## Lipids identified in human breast milk by reversed-phase LC-MS in positive ion mode

Breast milk was collected from mothers in Poland, the Netherlands and Italy between 2 and 24 weeks after birth, and lipids were extracted with chloroform–methanol and analysed on a C18 column coupled to an Orbitrap mass spectrometer. Positive ionization detects neutral lipids such as triacylglycerols and diacylglycerols together with choline-containing phospholipids and sphingolipids. Most milk fat is stored as triacylglycerol in fat globules, which are wrapped in a membrane rich in phospholipids, sphingomyelin and gangliosides.

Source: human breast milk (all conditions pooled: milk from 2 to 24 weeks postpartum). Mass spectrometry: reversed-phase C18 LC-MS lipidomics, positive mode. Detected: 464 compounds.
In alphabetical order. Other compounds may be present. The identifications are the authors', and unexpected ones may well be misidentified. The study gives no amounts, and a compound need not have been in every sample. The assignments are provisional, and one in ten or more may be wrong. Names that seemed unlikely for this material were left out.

- CAR 16:0
- CAR 18:1
- Cer 18:1;O2/18:1
- Cer 32:1;O2
- Cer 34:1;O2
- Cer 34:2;O2
- Cer 36:1;O2
- Cer 37:1;O2
- Cer 38:0;O2
- Cer 38:1;O2
- Cer 38:2;O2
- Cer 39:1;O2
- Cer 40:0;O2
- Cer 40:1;O2
- Cer 40:2;O2
- Cer 41:1;O2
- Cer 41:2;O2
- Cer 42:0;O2
- Cer 42:1;O2
- Cer 42:2;O2
- Cer 42:3;O2
- DG 26:0
- DG 26:1
- DG 27:0
- DG 28:0
- DG 28:1
- DG 28:2
- DG 29:0
- DG 30:0
- DG 30:1
- DG 30:2
- DG 31:0
- DG 31:1
- DG 31:2
- DG 32:0
- DG 32:1
- DG 32:2
- DG 32:3
- DG 33:0
- DG 33:1
- DG 33:2
- DG 34:0
- DG 34:1
- DG 34:2
- DG 34:3
- DG 34:4
- DG 35:0
- DG 35:1
- DG 35:2
- DG 35:3
- DG 36:0
- DG 36:1
- DG 36:2
- DG 36:3
- DG 36:4
- DG 36:5
- DG 36:6
- DG 37:1
- DG 37:2
- DG 38:0
- DG 38:1
- DG 38:2
- DG 38:3
- DG 38:4
- DG 38:5
- DG 38:6
- DG 38:7
- DG 40:2
- DG 40:3
- DG 40:4
- DG 40:5
- DG 40:6
- DG 40:7
- GM3 34:1;O2
- GM3 36:1;O2
- GM3 38:1;O2
- GM3 40:1;O2
- GM3 42:1;O2
- GM3 42:2;O2
- HexCer 32:1;O2
- HexCer 34:1;O2
- HexCer 34:2;O2
- HexCer 36:1;O2
- HexCer 38:1;O2
- HexCer 40:1;O2
- HexCer 40:2;O2
- HexCer 41:1;O2
- HexCer 42:1;O2
- HexCer 42:2;O2
- HexCer 42:3;O2
- LPC 14:0
- LPC 15:0
- LPC 16:0
- LPC 16:1
- LPC 17:0
- LPC 18:0
- LPC 18:1
- LPC 18:2
- LPC 20:1
- LPC 20:3
- LPC 20:4
- LPC 22:5
- LPC 22:6
- LPE 17:0
- LPE 18:0
- LPE 20:2
- LPE 20:5
- LPE 22:4
- LPE 22:5
- LPE 22:6
- PC 28:0
- PC 29:0
- PC 30:0
- PC 31:0
- PC 31:1
- PC 32:0
- PC 32:1
- PC 33:0
- PC 33:1
- PC 33:2
- PC 34:0
- PC 34:1
- PC 34:2
- PC 34:3
- PC 35:0
- PC 35:1
- PC 35:2
- PC 36:0
- PC 36:1
- PC 36:2
- PC 36:3
- PC 36:4
- PC 36:5
- PC 38:0
- PC 38:1
- PC 38:2
- PC 38:3
- PC 38:4
- PC 38:5
- PC 38:6
- PC 40:1
- PC 40:5
- PC 40:6
- PC 40:7
- PC 40:8
- PC O-32:0
- PC O-34:0
- PC O-34:2
- PC O-40:2
- PC P-30:0
- PC P-32:0
- PC P-34:0
- PC P-34:2
- PC P-36:1
- PC P-36:2
- PC P-36:4
- PC P-38:3
- PC P-38:4
- PC P-38:5
- PC P-39:1
- PC P-40:2
- PE 30:0
- PE 30:1
- PE 32:0
- PE 32:1
- PE 32:2
- PE 33:1
- PE 34:0
- PE 34:1
- PE 34:2
- PE 34:3
- PE 35:2
- PE 36:0
- PE 36:1
- PE 36:2
- PE 36:3
- PE 36:4
- PE 36:5
- PE 37:2
- PE 38:0
- PE 38:1
- PE 38:2
- PE 38:3
- PE 38:4
- PE 38:5
- PE 38:6
- PE 40:1
- PE 40:2
- PE 40:3
- PE 40:4
- PE 40:5
- PE 40:6
- PE 40:7
- PE P-32:0
- PE P-34:0
- PE P-34:1
- PE P-34:2
- PE P-36:0
- PE P-36:1
- PE P-36:2
- PE P-36:3
- PE P-36:4
- PE P-36:5
- PE P-38:0
- PE P-38:1
- PE P-38:2
- PE P-38:3
- PE P-38:4
- PE P-38:5
- PE P-38:6
- PE P-40:1
- PE P-40:2
- PE P-40:4
- PE P-40:5
- PE P-40:6
- PE P-40:7
- PI 34:0
- PI 34:1
- PI 36:1
- PI 36:2
- PI 36:3
- PI 38:3
- PI 38:4
- PI 38:5
- PI 40:6
- SM 28:1;O2
- SM 30:1;O2
- SM 31:1;O2
- SM 32:0;O2
- SM 32:1;O2
- SM 32:2;O2
- SM 33:1;O2
- SM 34:0;O2
- SM 34:1;O2
- SM 34:2;O2
- SM 35:1;O2
- SM 36:0;O2
- SM 36:1;O2
- SM 36:2;O2
- SM 37:1;O2
- SM 38:0;O2
- SM 38:1;O2
- SM 38:2;O2
- SM 39:0;O2
- SM 39:1;O2
- SM 39:2;O2
- SM 40:0;O2
- SM 40:1;O2
- SM 40:2;O2
- SM 40:3;O2
- SM 41:1;O2
- SM 41:2;O2
- SM 42:0;O2
- SM 42:1;O2
- SM 42:2;O2
- SM 42:3;O2
- SM 43:1;O2
- SM 43:2;O2
- SM 44:1;O2
- SM 44:2;O2
- SPB 17:0;O2
- SPB 18:0;O2
- TG 32:0
- TG 33:0
- TG 34:0
- TG 34:1
- TG 35:0
- TG 36:0
- TG 36:1
- TG 37:0
- TG 37:1
- TG 38:0
- TG 38:1
- TG 38:2
- TG 38:3
- TG 39:0
- TG 39:1
- TG 40:0
- TG 40:1
- TG 40:2
- TG 40:3
- TG 40:4
- TG 41:0
- TG 41:1
- TG 41:2
- TG 42:0
- TG 42:1
- TG 42:2
- TG 42:3
- TG 42:4
- TG 42:5
- TG 43:0
- TG 43:1
- TG 43:2
- TG 43:3
- TG 44:0
- TG 44:1
- TG 44:2
- TG 44:3
- TG 44:4
- TG 44:5
- TG 45:0
- TG 45:1
- TG 45:2
- TG 45:3
- TG 45:4
- TG 46:0
- TG 46:1
- TG 46:2
- TG 46:3
- TG 46:4
- TG 46:5
- TG 47:0
- TG 47:1
- TG 47:2
- TG 47:3
- TG 47:4
- TG 48:0
- TG 48:1
- TG 48:2
- TG 48:3
- TG 48:4
- TG 48:5
- TG 48:6
- TG 49:0
- TG 49:1
- TG 49:2
- TG 49:3
- TG 49:4
- TG 49:5
- TG 50:0
- TG 50:1
- TG 50:2
- TG 50:3
- TG 50:4
- TG 50:5
- TG 50:6
- TG 50:7
- TG 51:0
- TG 51:1
- TG 51:2
- TG 51:3
- TG 51:4
- TG 51:5
- TG 52:0
- TG 52:1
- TG 52:2
- TG 52:3
- TG 52:4
- TG 52:5
- TG 52:6
- TG 52:7
- TG 52:8
- TG 53:0
- TG 53:1
- TG 53:2
- TG 53:3
- TG 53:4
- TG 53:5
- TG 53:6
- TG 54:0
- TG 54:1
- TG 54:10
- TG 54:2
- TG 54:3
- TG 54:4
- TG 54:5
- TG 54:6
- TG 54:7
- TG 54:8
- TG 54:9
- TG 55:0
- TG 55:1
- TG 55:2
- TG 55:3
- TG 55:4
- TG 55:5
- TG 55:6
- TG 56:0
- TG 56:1
- TG 56:10
- TG 56:2
- TG 56:3
- TG 56:4
- TG 56:5
- TG 56:6
- TG 56:7
- TG 56:8
- TG 56:9
- TG 57:0
- TG 57:1
- TG 57:2
- TG 57:3
- TG 57:4
- TG 57:5
- TG 57:6
- TG 57:7
- TG 58:0
- TG 58:1
- TG 58:10
- TG 58:11
- TG 58:2
- TG 58:3
- TG 58:4
- TG 58:5
- TG 58:6
- TG 58:7
- TG 58:8
- TG 58:9
- TG 59:1
- TG 59:2
- TG 59:3
- TG 59:4
- TG 60:0
- TG 60:1
- TG 60:10
- TG 60:11
- TG 60:2
- TG 60:3
- TG 60:4
- TG 60:5
- TG 60:6
- TG 60:7
- TG 60:8
- TG 60:9
- TG 62:1
- TG 62:2
- TG 62:4
- TG 62:5
- TG 62:6
- TG 62:7
- TG O-42:0
- TG O-44:0
- TG O-44:2
- TG O-46:0
- TG O-48:0
- TG O-50:0
- TG O-52:0
- TG O-56:1
- TG O-56:2
- TG O-56:4
- TG O-56:5
- TG P-42:0
- TG P-44:0
- TG P-44:1
- TG P-46:0
- TG P-46:1
- TG P-48:0
- TG P-48:1
- TG P-48:2
- TG P-50:0
- TG P-50:1
- TG P-50:2
- TG P-52:0
- TG P-52:1
- TG P-52:2
- TG P-52:3
- TG P-54:0
- TG P-54:1
- TG P-54:2
- TG P-54:3
- TG P-54:4
- TG P-56:1
- TG P-56:2

Triacylglycerols are the largest class among the identified species. They span short total chain lengths typical of the medium-chain fatty acids the mammary gland makes itself, odd-chain species, and long, highly unsaturated species consistent with DHA-containing chains. Sphingomyelins, glucosyl/galactosyl ceramides and GM3 gangliosides reflect the fat globule membrane. Most species are given only as sum compositions. The list combines 189 samples, which were repeat collections from 36 donors across all lactation stages, so it cannot show changes over lactation.